Title: PE 39:6

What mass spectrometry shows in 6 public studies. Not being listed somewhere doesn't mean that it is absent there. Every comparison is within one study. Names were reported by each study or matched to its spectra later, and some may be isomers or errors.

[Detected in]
* young adult (Caenorhabditis elegans) — 1 study
* heart left ventricle (Homo sapiens) — 1 study
* esophageal squamous cell carcinoma cells (Homo sapiens) — 1 study
* heart (Mus musculus) — 1 study
* liver (Mus musculus) — 1 study
* ovary (Mytilus edulis) — 1 study
* testis (Mytilus edulis) — 1 study

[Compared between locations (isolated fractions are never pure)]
* ovary vs testis, in Mytilus edulis: 2.3x lower (n=43)